Leaf metabolites in the Arabidopsis med18 Mediator mutant versus wild type 72 h after Pseudomonas syringae infection

Mediator is a multi-subunit co-regulator that relays signals from transcription factors to RNA polymerase II; MED18 is a subunit of its head module. Leaves of 5-week-old Col-0 and med18 T-DNA insertion plants were infiltrated with the virulent bacterial pathogen Pseudomonas syringae pv. tomato DC3000. Leaves were harvested 72 hours later and compared by reverse-phase LC-MS in positive ion mode.

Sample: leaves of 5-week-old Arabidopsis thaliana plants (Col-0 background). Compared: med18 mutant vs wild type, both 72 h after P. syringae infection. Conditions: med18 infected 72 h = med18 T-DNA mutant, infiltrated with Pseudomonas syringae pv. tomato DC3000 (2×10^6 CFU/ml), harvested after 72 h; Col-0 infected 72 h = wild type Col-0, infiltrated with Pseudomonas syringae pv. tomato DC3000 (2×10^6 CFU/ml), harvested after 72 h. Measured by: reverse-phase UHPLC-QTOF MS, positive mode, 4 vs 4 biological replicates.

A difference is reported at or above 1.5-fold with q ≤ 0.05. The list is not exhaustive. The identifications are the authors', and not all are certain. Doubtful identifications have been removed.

Of 44 compounds tested, 22 were higher and 5 lower in “med18 infected 72 h” than in “Col-0 infected 72 h”.

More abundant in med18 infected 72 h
LPC 18:3 | 3.6-fold, 4/4 agree
Methionine | 3.2-fold, 4/4 agree
Proline | 3-fold, 4/4 agree
LPC 16:0 | 2.8-fold, 4/4 agree
LPC 18:2 | 2.7-fold, 4/4 agree
LPE 16:0 | 2.7-fold, 4/4 agree
Pipecolic acid | 2.7-fold, 4/4 agree
LPE 18:2 | 2.4-fold, 4/4 agree
Tryptophan | 2.4-fold, 4/4 agree
LPC 18:0 | 2.4-fold, 4/4 agree
Phe-Ile | 2.1-fold, 4/4 agree
Jasmonoylisoleucine | 2-fold, 4/4 agree
LPC 18:1 | 1.9-fold, 4/4 agree
Leucine | 1.7-fold, 4/4 agree
Asp-Leu | 1.7-fold, 4/4 agree
Phe-Val | 1.7-fold, 4/4 agree
Isoleucine | 1.6-fold, 4/4 agree
Ile-Leu | 1.6-fold, 4/4 agree
GABA | 1.6-fold, 4/4 agree
Ile-Ile | 1.6-fold, 4/4 agree
Adenosine | 1.6-fold, 4/4 agree
Phenylalanine | 1.5-fold, 4/4 agree

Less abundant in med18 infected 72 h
Kaempferol 3-(2''-rhamnosylgalactoside) 7-rhamnoside | 2.8-fold, 4/4 agree
Kaempferitrin | 2.4-fold, 4/4 agree
Quercetin 3-[rhamnosyl-(1->2)-rhamnosyl-(1->6)-glucoside] | 2.1-fold, 4/4 agree
Xanthine | 1.7-fold, 4/4 agree
Hypoxanthine | 1.6-fold, 4/4 agree

Lysophosphatidylcholines and lysophosphatidylethanolamines, free amino acids, small dipeptides, pipecolic acid (a systemic resistance signal) and jasmonoyl-isoleucine are all higher in infected med18 leaves. Several kaempferol and quercetin glycosides, xanthine and hypoxanthine are lower. Infected med16 and cdk8 leaves show a similar shift, so part of it may reflect how far disease and membrane breakdown have progressed rather than a MED18-specific pathway.